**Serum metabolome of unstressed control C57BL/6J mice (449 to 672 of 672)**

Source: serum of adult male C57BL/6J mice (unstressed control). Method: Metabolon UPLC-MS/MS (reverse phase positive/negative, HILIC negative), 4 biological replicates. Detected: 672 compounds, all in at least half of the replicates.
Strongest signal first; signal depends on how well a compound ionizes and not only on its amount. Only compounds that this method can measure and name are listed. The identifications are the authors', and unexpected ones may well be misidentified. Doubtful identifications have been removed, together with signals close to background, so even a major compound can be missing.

Metabolite,Found in
LPE P-18:1,4/4
2-Hydroxyisocaproic acid,4/4
PE 18:2_18:2,4/4
2-Aminoadipic acid,4/4
2'-O-Methylcytidine,4/4
Oleoylcholine,4/4
CAR 6:0;DC,4/4
PE P-16:0/18:2,4/4
Sphingosine,4/4
Succinic acid,4/4
C-Glycosyltryptophan,4/4
LPI 16:0,4/4
5-Methyl-2'-deoxycytidine,4/4
Equol glucuronide,4/4
N-Acetyl-1-methylhistidine,4/4
Palmitoylethanolamide,4/4
3-Methylglutaric acid or 2-Methylglutaric acid,4/4
Isovaleric acid,4/4
1-Pyrroline-5-carboxylic acid,3/4
Glycerophosphoglycerol,4/4
Capryloylglycine,4/4
Uracil,4/4
Hexadecanedioic acid,4/4
MG 14:0,4/4
SM 43:1;O2,4/4
3-Hydroxyisovaleric acid,4/4
Nicotinic acid riboside,4/4
Xanthosine,4/4
beta-Sitosterol,4/4
4-Hydroxycinnamic acid,4/4
MG 22:6,4/4
gamma-Glu-Ala,4/4
4-Hydroxybenzaldehyde,3/4
Glycerophosphoinositol,4/4
Quinolinic acid,4/4
N-Glycolylneuraminic acid,4/4
N-Acetylproline,4/4
DG 18:1_18:3,4/4
5-Hydroxyhexanoic acid,4/4
Mevalonic acid,4/4
DG 16:1_20:4,4/4
5-HETE,3/4
2-Amino-p-cresol sulfate,4/4
Sedoheptulose,4/4
SM 38:0;O2,4/4
Ophthalmic acid,4/4
Glycolic acid,4/4
N6-Acetyllysine,4/4
Oleoyl ethanolamide,4/4
p-Cresol sulfate,4/4
Imidazolelactic acid,4/4
N-Formylanthranilic acid,4/4
2-Hydroxyoctanoic acid,4/4
N2-Acetylornithine,4/4
2-Methylcitric acid or Homocitric acid,4/4
Allantoic acid,4/4
3-Hydroxyoctanoic acid,4/4
3-Hydroxydecanoic acid,4/4
"2,3-Dihydroxyisovaleric acid",4/4
HexCer 18:1;O2/23:1 or HexCer 17:1;O2/24:1,4/4
Ferulic acid 4-sulfate,4/4
5-Hydroxylysine,4/4
Maleic acid,4/4
Phenyllactic acid,4/4
DG 16:0_18:3,4/4
SM 18:2;O2/18:1,4/4
2-(4-Hydroxyphenyl)propionic acid,4/4
Sucrose,4/4
Daidzein,4/4
Cysteinesulfinic acid,4/4
HexCer 18:1;O2/18:0,4/4
Taurodeoxycholic acid,4/4
DG 16:0_22:6,4/4
2-Hydroxycaproic acid,4/4
Methyl indole-3-acetate,2/4
N-Acetyltyrosine,4/4
Ribitol,4/4
Biopterin,4/4
CAR 8:0;DC,4/4
5-Hydroxyindoleacetic acid,4/4
LPA 16:0,4/4
DG 14:0_18:1 or DG 16:0_16:1,4/4
4-Hydroxyphenylpyruvic acid,4/4
CAR 3:0;DC,3/4
N-Acetylneuraminic acid,4/4
N-Acetylisoleucine,4/4
N-Acetylmethionine sulfoxide,4/4
Kynurenic acid,4/4
Glycerophosphoserine,4/4
LPA 20:4,4/4
Propionylglycine,4/4
Tiglylglycine,3/4
3-Methylglutaconic acid,4/4
Methionine sulfone,4/4
3-Hydroxyhexanoic acid,4/4
N-Acetylputrescine,4/4
Pimeloylcarnitine or 3-Methyladipoylcarnitine,2/4
Sphinganine,4/4
7alpha-Hydroxy-3-oxo-4-cholestenoic acid,4/4
3-Hydroxy-2-ethylpropionic acid,4/4
MG 15:0,4/4
CMP,4/4
N-Acetyl-beta-alanine,4/4
Linoleoyl ethanolamide,4/4
N-Acetyl-S-(3-hydroxypropyl)cysteine,4/4
gamma-Tocopherol or beta-Tocopherol,4/4
SM 36:0;O2,4/4
3-Methylhistidine,4/4
N-Acetylkynurenine,4/4
Docosanedioic acid,4/4
2-Hydroxyphenylacetic acid,2/4
PE 16:0_16:0,4/4
3-Methoxytyrosine,4/4
DG 32:1,4/4
Galactosylhydroxylysine,4/4
5-Hydroxydecanoic acid,4/4
3-Hydroxysebacic acid,4/4
Putrescine,4/4
Phenylpyruvic acid,4/4
Tiglylcarnitine,3/4
Cholest-4-en-3-one,4/4
UMP,4/4
3-Methylcytidine,4/4
Eicosanedioic acid,4/4
Pyridoxamine,4/4
FA 11:1,3/4
"N2,N2-Dimethylguanosine",4/4
N-Acetylcarnosine,4/4
Indoleacrylic acid,4/4
CAR 15:0,4/4
Salicylic acid,4/4
Dihomo-linolenoylcholine,3/4
Dihydrothymine,3/4
Genistein,4/4
1-Methylinosine,4/4
Cer 18:1;O2/18:0,4/4
SM 32:2;O2,4/4
N-Acetylaspartylglutamic acid,4/4
Octadecanedioic acid,4/4
S-Sulfocysteine,4/4
3-(2-Hydroxyphenyl)propanoic acid,4/4
N-Acetyl-3-methylhistidine,4/4
N2-Acetyllysine,4/4
4-Hydroxyhippuric acid,4/4
Caffeic acid sulfate,4/4
Guanidinosuccinic acid,4/4
4-Hydroxybenzoic acid,4/4
Glutathione disulfide,3/4
N-Acetylcitrulline,4/4
Anthranilic acid,3/4
Riboflavin,4/4
Argininosuccinic acid,4/4
Indoleacetylglycine,4/4
"N2,N5-Diacetylornithine",4/4
LPG 18:1,3/4
Thyroxine,4/4
Benzoylcarnitine,4/4
Betonicine,2/4
Guanidoacetic acid,4/4
Sphingadienine,4/4
6-Oxopiperidine-2-carboxylic acid,4/4
N-Acetylvaline,4/4
"N2,N6-Diacetyllysine",4/4
Ursodeoxycholic acid,4/4
Nicotinamide riboside,4/4
CAR 20:3,2/4
Succinyladenosine,4/4
CAR 20:2,2/4
5-Methyluridine,4/4
Dihydroorotic acid,4/4
N-Palmitoyltaurine,2/4
Phosphocreatine,4/4
CAR 24:0,2/4
Indolepropionylglycine,4/4
Hydantoin-5-propionic acid,3/4
LPG 16:0,2/4
O-Sulfotyrosine,4/4
Oxindole-3-acetic acid,4/4
6-Hydroxyindole sulfate,4/4
4-Ethylphenyl sulfate,2/4
3-(3-Hydroxyphenyl)propanoic acid,3/4
N-Stearoyltaurine,4/4
4-Methylcatechol sulfate,4/4
Sedoheptulose 7-phosphate,3/4
Oxindole,3/4
Methylguanidine,2/4
Tauroursodeoxycholic acid,4/4
Heptanoylglycine,4/4
3-Methoxycatechol sulfate,2/4
2'-O-Methyluridine,4/4
S-Adenosylhomocysteine,4/4
N-Formylphenylalanine,4/4
2-Methylbutyrylglycine,4/4
3-Hydroxypyridine sulfate,4/4
Cinnamic acid,4/4
Dihydroferulic acid,3/4
Indole-3-carboxylic acid,4/4
Isobutyrylglycine,4/4
1-Methylhistidine,4/4
Ferulic acid,4/4
N-Palmitoylglycine,3/4
4-Vinylphenol sulfate,4/4
Taurochenodeoxycholic acid,4/4
p-Cresol glucuronide,4/4
Dihydrobiopterin,4/4
LPS 18:2,2/4
Thymine,4/4
Phosphoethanolamine,2/4
Hydroquinone sulfate,3/4
N-Acetylpyrraline,4/4
Taurohyodeoxycholic acid,4/4
"1,2,3-Benzenetriol sulfate",4/4
3-Phosphoglyceric acid,3/4
N6-Carbamoylthreonyladenosine,4/4
IMP,2/4
S-Methylcysteine,4/4
Phosphoenolpyruvic acid,3/4
Catechol glucuronide,4/4
"3,4-Dihydroxyphenylacetic acid sulfate",2/4
FAD,4/4
Desaminotyrosine,2/4
Guaiacol sulfate,3/4
4-Hydroxyphenylacetic acid,2/4
Murideoxycholic acid,2/4